Metabolites detected in field-grown tomato fruit from site CYY, Ningxia, China

Fruits were collected from tomato (Solanum lycopersicum) plants grown commercially at one agricultural site in Ningxia, China. They were profiled by untargeted reverse-phase liquid chromatography–mass spectrometry. The sampling was part of a survey that also recorded rhizosphere salinity (electrical conductivity) and pH. Cultivar and management were not controlled across sites.

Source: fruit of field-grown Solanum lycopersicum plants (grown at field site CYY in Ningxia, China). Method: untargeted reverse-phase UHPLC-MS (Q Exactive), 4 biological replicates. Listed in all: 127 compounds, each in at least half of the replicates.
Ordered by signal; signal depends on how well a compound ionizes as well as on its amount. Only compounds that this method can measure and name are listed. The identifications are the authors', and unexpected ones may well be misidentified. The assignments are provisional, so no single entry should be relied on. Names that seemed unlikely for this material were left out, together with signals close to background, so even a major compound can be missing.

Rank,Name
1,Isocitric acid
2,Adenosine
3,Trigonelline
4,Glutamic acid
5,Glutamine
6,Phenylalanine
7,GABA
8,Citric acid
9,Glutathione
10,Isoleucine
11,Glucose
12,Proline
13,AMP
14,1-Caffeoyl-beta-D-glucose
15,N-Caffeoylputrescine
16,Phytosphingosine
17,Tyrosine
18,Pipecolic acid
19,Arginine
20,Valine
21,Gluconic acid
22,Histidine
23,Pantothenic acid
24,Cryptochlorogenic acid
25,Val-Glu
26,Phosphocholine
27,Tryptophan
28,Hexuronic acid
29,Methionine
30,5'-Methylthioadenosine
31,2-Isopropylmalic acid
32,Glycerophosphocholine
33,Leu-Ser
34,Sucrose
35,Aspartic acid
36,Leu-Glu
37,Guanosine
38,Val-Ala
39,Leu-Thr
40,Adenine
41,Asparagine
42,Ile-Ala
43,Leu-Gln
44,UMP
45,Val-Leu
46,Phe-Ile
47,Nicotinic acid
48,Lysine
49,Nicotinamide
50,Ile-Ile
51,Ile-Asn
52,Spermidine
53,Ile-Gly
54,Tyr-Ile
55,Ala-Leu
56,Leu-Pro
57,Glu-Ile
58,Ascorbic acid
59,Cytidine
60,Threonine
61,Leu-Val
62,Tomatine
63,4-Hydroxyphenylpyruvic acid
64,Lys-Ile
65,Val-Tyr
66,Serine
67,Uridine
68,Arg-Leu
69,Met-Val
70,Ile-Met
71,Ile-Gln
72,Ile-Phe
73,1-(Malonylamino)cyclopropanecarboxylic acid
74,Thr-Phe
75,Met-Ile
76,Tyr-Leu
77,Asp-Val
78,Ser-Leu
79,Ala-Phe
80,4-Hydroxybenzoic acid glucoside
81,"9,12,13-TriHOME"
82,Val-Pro
83,Ile-Leu
84,Kukoamine A
85,Hypoxanthine
86,Phe-Leu
87,Gly-Phe
88,Pro-Val
89,Rutin
90,Asp-Phe
91,Ala-Val
92,Trp-Leu
93,Glu-Leu
94,N-Feruloyltyramine
95,Val-Val
96,Leu-Leu
97,Tyramine
98,Isochlorogenic acid B
99,Asp-Leu
100,Ile-Trp
101,N-p-Coumaroyltyramine
102,Leu-Trp
103,Met-Phe
104,Caffeic acid
105,Azelaic acid
106,Xanthine
107,"9,10,13-TriHOME"
108,Val-Phe
109,Leu-Gly
110,4-p-Coumaroylquinic acid
111,Ile-Asp
112,Dehydrotomatine
113,"3,5-Dicaffeoylquinic acid"
114,Thr-Ile
115,4-Hydroxybenzoic acid
116,Gly-Leu
117,Leu-Tyr
118,Salicylic acid glucoside
119,Ser-Phe
120,Abscisic acid
121,Met-Leu
122,Ile-Pro
123,p-Coumaric acid 4-O-glucoside
124,Feruloylquinic acid
125,N-trans-Feruloyloctopamine
126,Naringenin
127,Kaempferol 3-O-rutinoside

Organic acids (isocitric and citric acid) and nitrogenous compounds lead the list, including glutamate, glutamine, GABA, adenosine and trigonelline. Hydroxycinnamic acid conjugates such as caffeoylquinic acids, caffeoyl glucose and N-caffeoylputrescine are also prominent, and the steroidal glycoalkaloids tomatine and dehydrotomatine are detected lower down.